== Maltotriose ==

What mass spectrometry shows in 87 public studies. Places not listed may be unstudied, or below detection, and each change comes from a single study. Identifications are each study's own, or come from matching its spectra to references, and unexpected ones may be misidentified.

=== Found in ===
  feces (Mus musculus) | 15 studies
  feces (Homo sapiens) | 13 studies
  cecal contents (Mus musculus) | 5 studies
  liver (Mus musculus) | 5 studies
  blood plasma (Homo sapiens) | 4 studies
  cecal contents (Gallus gallus) | 3 studies
  head (Drosophila melanogaster) | 2 studies
  gastrocnemius muscle (Mus musculus) | 2 studies
  quadriceps muscle (Mus musculus) | 2 studies
  feces (Rattus norvegicus) | 2 studies
  leaf (Avena sativa) | 1 study
  feces (Bos taurus) | 1 study
  visceral mass (Corbicula fluminea) | 1 study
  whole body (Drosophila melanogaster) | 1 study
  feces (Felis catus) | 1 study
  tempeh (Glycine max with Rhizopus sp.) | 1 study
  HEK293 cells (Homo sapiens) | 1 study
  bronchial epithelial lining fluid (Homo sapiens) | 1 study
  sputum (Homo sapiens) | 1 study
  urine (Homo sapiens) | 1 study
  patient-derived xenograft tumor (Homo sapiens with Mus musculus) | 1 study
  breast tumor (Homo sapiens) | 1 study
  leukocytes (Homo sapiens) | 1 study
  glioblastoma xenograft (Homo sapiens with Mus musculus) | 1 study
  pancreas (Homo sapiens) | 1 study
  Panc 10.05 cells (Homo sapiens) | 1 study
  colon (Macaca fascicularis) | 1 study
  feces (Mus musculus with Romboutsia ilealis) | 1 study
  hepatocellular carcinoma (Mus musculus) | 1 study
  feces (Mus musculus with Rhizopus microsporus) | 1 study
  lung (Mus musculus) | 1 study
  intestinal contents (Mus musculus) | 1 study
  intestinal contents (Mus musculus with Escherichia coli) | 1 study
  epididymal white adipose tissue (Mus musculus) | 1 study
  skeletal muscle (Mus musculus) | 1 study
  visceral white adipose tissue (Mus musculus) | 1 study
  placenta (Mus musculus) | 1 study
  cerebral cortex (Mus musculus) | 1 study
  brain (Mus musculus) | 1 study
  heart (Mus musculus) | 1 study
  leaf (Nicotiana tabacum) | 1 study
  rumen contents (Ovis aries) | 1 study
  rhizome (Paris polyphylla) | 1 study
  phloem (Populus tremula) | 1 study
  cambium (Populus tremula) | 1 study
  expanding xylem (Populus tremula) | 1 study
  mature xylem (Populus tremula) | 1 study
  root (Populus tremula × Populus tremuloides) | 1 study
  cecal content (Rattus norvegicus) | 1 study
  midgut (Sesamia inferens) | 1 study
  root (Sorghum bicolor) | 1 study
  heart (Sus scrofa) | 1 study
  jejunal contents (Sus scrofa) | 1 study
  leaf (Zea mays) | 1 study
  hot spring microbial mat (microbial community) | 1 study

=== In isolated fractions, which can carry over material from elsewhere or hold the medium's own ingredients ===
  cultured cells, culture medium (Limosilactobacillus fermentum) | 1 study
  cultured cells, culture medium (Streptomyces sp. HU2014) | 1 study

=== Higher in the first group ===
  stroke ipsilateral vs sham, 1 day, in brain tissue (cortex, hippocampus and thalamus) of male C57BL/6J mice: 9.3-fold (n=6)
  stroke ipsilateral vs sham, 2 weeks, in brain tissue (cortex, hippocampus and thalamus) of male C57BL/6J mice: 8.3-fold (n=6)
  Envigo (hyperparasitemia-susceptible) vs Jackson (resistant) vendor mice, in cecal content of 7-week-old female C57BL/6 mice: 4.9-fold (n=6)
  high sugar diet (7 days) vs control diet, both refed with glucose, in heads of adult male Drosophila melanogaster (w1118CS): 45-fold (n=5)
  ErbB2 knock-in plus ERRα knockout vs wild type, in hearts of 15-week-old male FVB mice: 5.1-fold (n=8)
  PEG-6000 osmotic stress (48 h) vs before treatment, in leaves of Zea mays B73 seedlings: 2.4-fold (n=3)
  PEG-6000 osmotic stress (96 h) vs before treatment, in leaves of Zea mays B73 seedlings: 4-fold (n=3)
  early-stage lung adenocarcinoma tumour vs paired normal adjacent tissue, in resected lung tissue from patients with early-stage lung adenocarcinoma: 1.7-fold (n=65)
  6 months vs 0 months of storage at 2 °C, cultivar Yanshanzaofeng, in kernels of Chinese chestnut (Castanea mollissima) nuts stored at 2 °C: 1.8-fold (n=3)

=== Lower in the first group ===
  doxorubicin (5 mg/kg weekly, 5 weeks) vs saline, in feces of male C57BL/6 mice: 1.9-fold (n=8)
  high-fat diet vs control diet, in feces of mice: 3.1-fold (n=3)
  intermittent fasting vs control, in liver tissue of mice with MAFLD-associated hepatocellular carcinoma: 130-fold (n=5)
  high-fat diet vs standard diet, wild type, in liver of adult male C57BL/6J mice: 1.7-fold (n=5)

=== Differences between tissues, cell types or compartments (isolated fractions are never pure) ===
  ipsilateral vs contralateral hemisphere, 1 day after stroke, in brain tissue (cortex, hippocampus and thalamus) of male C57BL/6J mice: 14-fold higher (n=7)
  ipsilateral vs contralateral hemisphere, 2 weeks after stroke, in brain tissue (cortex, hippocampus and thalamus) of male C57BL/6J mice: 3-fold higher (n=6)